CL 16:1_18:2_18:2_18:2

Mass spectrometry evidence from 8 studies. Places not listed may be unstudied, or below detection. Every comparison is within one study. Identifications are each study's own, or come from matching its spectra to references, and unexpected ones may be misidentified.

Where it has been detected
- liver (Mus musculus)  3 studies
- heart (Mus musculus)  2 studies
- inguinal white adipose tissue (Mus musculus)  1 study
- colon (Mus musculus)  1 study
- hepatocytes (Mus musculus)  1 study

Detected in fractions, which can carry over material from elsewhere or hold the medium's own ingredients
- flight muscle, mitochondria (Drosophila melanogaster)  1 study

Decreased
- pre-IBD (high-fat diet plus antibiotics) vs healthy control [colon tissue of mice]: 1.6× (n=6)
- high-fat diet vs control diet [liver of male ICR mice]: 1.9× (n=6)